Title: Taurohyocholic acid

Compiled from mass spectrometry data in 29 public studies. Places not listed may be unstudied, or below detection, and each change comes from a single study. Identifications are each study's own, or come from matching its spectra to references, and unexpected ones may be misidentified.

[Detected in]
• blood serum (Mus musculus) | 6 studies
• feces (Mus musculus) | 6 studies
• feces (Homo sapiens) | 3 studies
• blood serum (Homo sapiens) | 2 studies
• liver (Mus musculus) | 2 studies
• blood serum (Sus scrofa) | 2 studies
• umbilical cord blood (Homo sapiens) | 1 study
• meconium (Homo sapiens) | 1 study
• cecal contents (Mus musculus) | 1 study
• bile (Mus musculus) | 1 study
• blood plasma (Mus musculus) | 1 study
• feces (Mus musculus with Saccharomyces boulardii) | 1 study
• intestinal contents (Mus musculus) | 1 study
• liver (Rattus norvegicus) | 1 study
• blood serum (Rattus norvegicus) | 1 study
• feces (Rattus norvegicus) | 1 study
• ileum (Sus scrofa) | 1 study

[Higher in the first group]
• constant light vs normal light, both on a Western diet — gallbladder bile of mice fed a Western diet — 1.9-fold (n=3)
• NAFLD-inducing high-fat diet vs normal diet — feces of mice — 10-fold (n=6)

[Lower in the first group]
• DSS-induced colitis vs healthy control — cecal contents of C57 mice — 2.7-fold (n=8)
• 6 months vs baseline (under 16 weeks), vaginally delivered non-allergic infants — feces of human infants at risk of allergy — 4.7-fold (n=39)
• cholestatic jaundice vs impaired hepatic function — feces of human infants — 6.3-fold (n=25)
• second vs first sampling time point (about 3 weeks later) — flash-frozen stool of human infants admitted to neonatal intensive care — 12-fold (n=16)